**Metabolites in adult human urine by reverse-phase LC-MS, negative ion mode**

Diluted urine from healthy adults was separated by ultra-high-performance reverse-phase chromatography and analysed on an Orbitrap mass spectrometer in negative electrospray mode. Identifications rest on matches to reference compounds or on tandem mass spectra. Negative mode favours acidic compounds such as organic acids, sulfates, glucuronides and acyl-glycines.

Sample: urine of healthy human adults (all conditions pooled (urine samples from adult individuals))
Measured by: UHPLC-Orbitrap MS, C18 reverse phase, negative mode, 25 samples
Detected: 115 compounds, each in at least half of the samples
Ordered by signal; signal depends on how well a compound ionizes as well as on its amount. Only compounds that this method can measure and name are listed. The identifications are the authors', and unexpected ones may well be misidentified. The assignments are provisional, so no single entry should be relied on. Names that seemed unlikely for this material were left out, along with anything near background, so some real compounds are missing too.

| metabolite | seen in |
| --- | --- |
| Hippuric acid | 25/25 |
| Citric acid | 25/25 |
| Phenylacetylglutamine | 25/25 |
| Phenylsulfate or Phenolsulfonic acid | 25/25 |
| Catechol sulfate (tentative) | 24/25 |
| Gluconic acid or Threonic acid | 25/25 |
| Uric acid | 25/25 |
| 1-Methyluric acid | 25/25 |
| 1,7-Dimethyluric acid or alpha-Hydroxyhippuric acid | 25/25 |
| alpha-Hydroxyhippuric acid | 25/25 |
| 1-Methylxanthine | 25/25 |
| 4-Hydroxyphenyllactic acid | 25/25 |
| Cinnamoylglycine | 25/25 |
| Androsterone glucuronide | 25/25 |
| Hexose | 25/25 |
| 4-Acetamidobutanoic acid | 24/25 |
| Quinic acid | 25/25 |
| 3-Hydroxyisovaleric acid | 25/25 |
| 1,3-Dimethyluric acid | 25/25 |
| Indoleacetyl glutamine | 24/25 |
| Azelaic acid | 25/25 |
| Gluconic acid | 24/25 |
| Heptylmalonic acid | 24/25 |
| 2-Hydroxy-2-methylbutyric acid | 25/25 |
| Kynurenic acid | 24/25 |
| Ribonic acid (tentative) | 24/25 |
| Salicyluric acid | 24/25 |
| Isovalerylglycine | 25/25 |
| 2-Isopropylmalic acid | 25/25 |
| 3-Methylcrotonylglycine | 25/25 |
| Pantothenic acid | 25/25 |
| Sebacic acid | 24/25 |
| 2-Oxoglutaric acid | 24/25 |
| Indole-3-carboxylic acid glucuronide | 24/25 |
| Dehydroepiandrosterone sulfate | 23/25 |
| Adipic acid or Methylglutaric acid | 25/25 |
| Pyroglutamic acid or N-Acetylaspartic acid | 25/25 |
| Aspartic acid | 25/25 |
| Suberic acid | 25/25 |
| 2-Pyridylacetylglycine | 24/25 |
| N-Acetylleucine | 24/25 |
| 2-Hydroxyphenylacetic acid | 25/25 |
| Gentisic acid | 22/25 |
| Dimethylguanosine | 24/25 |
| 3,4,5,6-Tetrahydrohippuric acid | 24/25 |
| Ketoleucine | 25/25 |
| Glu-Val | 25/25 |
| 3,7-Dimethyluric acid | 24/25 |
| Glyceric acid | 25/25 |
| Imidazolelactic acid (tentative) | 24/25 |
| 4-Hydroxymandelic acid | 24/25 |
| Xanthosine | 24/25 |
| N-Acetyl-2-aminoadipic acid | 24/25 |
| 4-Methoxybenzoic acid | 25/25 |
| 2-Hydroxy-3-methylbutyric acid | 25/25 |
| Hexanoylglycine | 24/25 |
| Mandelic acid | 24/25 |
| Xanthurenic acid | 24/25 |
| N-Acetylphenylalanine | 25/25 |
| 2-Methylhippuric acid | 24/25 |
| 3-Methylhippuric acid | 24/25 |
| Theophylline | 25/25 |
| Succinyladenosine | 24/25 |
| Orotic acid | 25/25 |
| 3,4-Dihydroxyphenylacetic acid | 21/25 |
| gamma-Glu-Leu or gamma-Glu-Ile | 25/25 |
| 3,3-Dimethylglutaric acid or 3-Methyladipic acid or Pimelic acid | 25/25 |
| N4-Acetylcytidine | 22/25 |
| Tryptophan | 25/25 |
| N-Acetylaspartic acid | 25/25 |
| Malic acid | 25/25 |
| Pyrroledicarboxylic acid | 24/25 |
| Taurine | 25/25 |
| Asp-Leu or Asp-Ile | 24/25 |
| Uridine or Pseudouridine | 25/25 |
| Glucuronic acid | 24/25 |
| 3,4-Dihydroxybenzoic acid or 3,5-Dihydroxybenzoic acid | 24/25 |
| Octanoyl glucuronide | 22/25 |
| Methylguanosine | 24/25 |
| 3-Methoxysalicylic acid | 24/25 |
| N-Acetyltyrosine | 24/25 |
| 3-Hydroxyanthranilic acid | 24/25 |
| Phenyllactic acid | 24/25 |
| 5-Hydroxyindoleacetic acid | 24/25 |
| Dehydroepiandrosterone glucuronide | 23/25 |
| Testosterone glucuronide | 22/25 |
| 4-Hydroxybenzoic acid | 24/25 |
| Glutamine | 25/25 |
| Salicylic acid | 24/25 |
| 2'-O-Methylinosine | 23/25 |
| Rhamnose | 24/25 |
| Glycerol 3-phosphate | 24/25 |
| N-Acetyltryptophan | 24/25 |
| Malonic acid | 24/25 |
| Ascorbic acid | 24/25 |
| Sucrose (tentative) | 23/25 |
| Glycochenodeoxycholic acid (tentative) | 20/25 |
| Mannitol | 22/25 |
| Methylhistidine | 19/25 |
| Acetaminophen glucuronide | 16/25 |
| Phenylalanine | 24/25 |
| Nicotinic acid | 21/25 |
| Isoferulic acid | 19/25 |
| Creatine | 20/25 |
| Isohomovanillic acid | 20/25 |
| Uracil | 20/25 |
| N-Formylmethionine | 20/25 |
| Guanidoacetic acid | 22/25 |
| Imidazoleacetic acid | 20/25 |
| Serine | 21/25 |
| 6-Hydroxynicotinic acid | 14/25 |
| Threonine or Homoserine | 18/25 |
| Acetylglycine | 18/25 |
| Inosine | 17/25 |
| 3-Hydroxycinnamic acid | 15/25 |

Hippuric acid, citric acid, phenylacetylglutamine and phenyl sulfate dominate, with catechol sulfate close behind. Caffeine breakdown products (methyluric acids, 1-methylxanthine) and steroid conjugates such as androsterone glucuronide and dehydroepiandrosterone sulfate are also prominent. Relative ranks depend on ionization efficiency in negative mode, so they are not a direct measure of concentration.